== TG 20:4_36:1 ==

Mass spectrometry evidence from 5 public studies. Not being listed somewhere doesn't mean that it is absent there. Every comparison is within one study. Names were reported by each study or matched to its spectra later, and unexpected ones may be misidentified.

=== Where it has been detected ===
• N/TERT-1 cells (Homo sapiens)	1 study
• 786-O xenograft tumor (Homo sapiens with Mus musculus)	1 study
• breast cancer cell lines (Homo sapiens)	1 study
• EO771 cells (Mus musculus)	1 study
• blubber (Tursiops truncatus)	1 study

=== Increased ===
• palmitoleic acid (5 µM, 2 days) vs DMSO [mouse EO771 breast cancer cells]: 1.9x (n=3)